== 5-Methyltetrahydrofolic acid ==

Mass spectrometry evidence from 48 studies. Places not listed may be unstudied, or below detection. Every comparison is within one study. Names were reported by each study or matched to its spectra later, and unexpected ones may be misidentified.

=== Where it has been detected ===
* liver (Mus musculus)	10 studies
* HEK293 cells (Homo sapiens)	2 studies
* blood serum (Mus musculus)	2 studies
* brain (Mus musculus)	2 studies
* liver (Rattus norvegicus)	2 studies
* liver (Bos grunniens)	1 study
* jejunum (Bos grunniens)	1 study
* jejunum (Bos grunniens with Escherichia coli)	1 study
* jejunum (Bos grunniens with Escherichia coli with Pediococcus pentosaceus)	1 study
* young adult (Caenorhabditis elegans)	1 study
* liver (Eleutheronema tetradactylum)	1 study
* cultured cells (Escherichia coli)	1 study
* NCI-H28 cells (Homo sapiens)	1 study
* HCT116 cells (Homo sapiens)	1 study
* H1792 cells (Homo sapiens)	1 study
* HK-2 cells (Homo sapiens)	1 study
* U2OS cells (Homo sapiens)	1 study
* AGS cells (Homo sapiens)	1 study
* cerebrospinal fluid (Homo sapiens)	1 study
* blood serum (Homo sapiens)	1 study
* gastric cancer cell lines (Homo sapiens)	1 study
* patient-derived xenograft tumor (Homo sapiens with Mus musculus)	1 study
* SCC13 cells (Homo sapiens)	1 study
* MCF-7 cells (Homo sapiens)	1 study
* MDA-MB-231 cells (Homo sapiens)	1 study
* activated T cells (Homo sapiens)	1 study
* H9 embryonic stem cells (Homo sapiens)	1 study
* ascending aorta (Homo sapiens)	1 study
* THP-1 cells (Homo sapiens)	1 study
* Panc 10.05 cells (Homo sapiens)	1 study
* glioblastoma (Mus musculus)	1 study
* blood plasma (Mus musculus)	1 study
* jejunum (Mus musculus)	1 study
* medial prefrontal cortex (Mus musculus)	1 study
* lung (Mus musculus)	1 study
* prostate (Mus musculus)	1 study
* placenta (Mus musculus)	1 study
* embryonic fibroblasts (Mus musculus)	1 study
* bone marrow-derived macrophages (Mus musculus)	1 study
* kidney (Rattus norvegicus)	1 study
* CTX TNA2 cells (Rattus norvegicus)	1 study

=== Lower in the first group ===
* fumarate vs glucose as carbon source, in Escherichia coli K-12 cells grown in shake flasks: 1.7× (n=3)
* succinate vs glucose as carbon source, in Escherichia coli K-12 cells grown in shake flasks: 1.5× (n=3)
* 42 °C vs 37 °C, both on glucose, in Escherichia coli K-12 cells grown in shake flasks: 1.8× (n=3)
* stationary phase (1 d) vs exponential phase, on glucose, in Escherichia coli K-12 cells grown in shake flasks: 7.7× (n=3)
* stationary phase (3 d) vs exponential phase, on glucose, in Escherichia coli K-12 cells grown in shake flasks: 5.9× (n=3)
* podophyllotoxin (20 mg/kg/day) vs control, in kidney of Sprague-Dawley rats: 1.9× (n=7)